== 3-Methylglutaconic acid ==

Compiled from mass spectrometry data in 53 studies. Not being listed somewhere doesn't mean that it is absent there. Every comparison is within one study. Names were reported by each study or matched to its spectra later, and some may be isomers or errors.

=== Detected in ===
• blood plasma (Homo sapiens)	14 studies
• blood serum (Mus musculus)	6 studies
• urine (Homo sapiens)	5 studies
• blood serum (Homo sapiens)	5 studies
• feces (Homo sapiens)	4 studies
• gastrocnemius muscle (Mus musculus)	2 studies
• liver (Mus musculus)	2 studies
• brain (Mus musculus)	2 studies
• grain (Oryza sativa)	2 studies
• seed (Amaranthus caudatus)	1 study
• seed (Amaranthus cruentus)	1 study
• seed (Amaranthus hypochondriacus)	1 study
• milk (Bos taurus)	1 study
• feces (Felis catus)	1 study
• HEK293 cells (Homo sapiens)	1 study
• Ramos cells (Homo sapiens)	1 study
• PC-3M cells (Homo sapiens)	1 study
• patient-derived xenograft tumor (Homo sapiens with Mus musculus)	1 study
• MCF-7 cells (Homo sapiens)	1 study
• MDA-MB-231 cells (Homo sapiens)	1 study
• glioblastoma xenograft (Homo sapiens with Mus musculus)	1 study
• pancreas (Homo sapiens)	1 study
• Panc 10.05 cells (Homo sapiens)	1 study
• ISE6 cells (Ixodes scapularis)	1 study
• ISE6 cells (Ixodes scapularis with Anaplasma phagocytophilum)	1 study
• ISE6 cells (Ixodes scapularis with Borrelia burgdorferi)	1 study
• ISE6 cells (Ixodes scapularis with Rickettsia buchneri)	1 study
• seed (Medicago truncatula)	1 study
• cecal contents (Mus musculus)	1 study
• blood plasma (Mus musculus)	1 study
• epididymal white adipose tissue (Mus musculus)	1 study
• skeletal muscle (Mus musculus)	1 study
• visceral white adipose tissue (Mus musculus)	1 study
• prostate (Mus musculus)	1 study
• placenta (Mus musculus)	1 study
• fetal serum (Mus musculus)	1 study
• embryonic fibroblasts (Mus musculus)	1 study
• striatum (Mus musculus)	1 study
• blood serum (Rattus norvegicus)	1 study
• blood serum (Sus scrofa)	1 study
• leaf (Vitis vinifera)	1 study
• supragingival dental plaque (microbial community with Homo sapiens)	1 study

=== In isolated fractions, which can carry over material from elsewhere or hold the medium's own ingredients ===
• MSIE cells, culture medium (Mus musculus)	1 study

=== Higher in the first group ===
• calorie restriction in two meals (fasted overnight) vs ad libitum feeding (not fasted) [blood serum of 87-week-old female C57BL/6J mice]: 1.5-fold (n=8)
• hd4 mutant vs wild type [dehusked grain of Hassawi red rice (Oryza sativa)]: 1.7-fold (n=3)
• KMT9α siRNA knockdown vs control siRNA (72 h) [human PC-3M prostate cancer cells]: 1.6-fold (n=6)

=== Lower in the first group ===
• six-pesticide mixture at ADI (90 days) vs untreated [blood serum of female Sprague-Dawley rats]: 1.8-fold (n=10)
• inflammatory bowel disease vs healthy [feces of pet cats]: 7.6-fold (n=11)
• alimentary small cell lymphoma vs healthy [feces of pet cats]: 3.1-fold (n=11)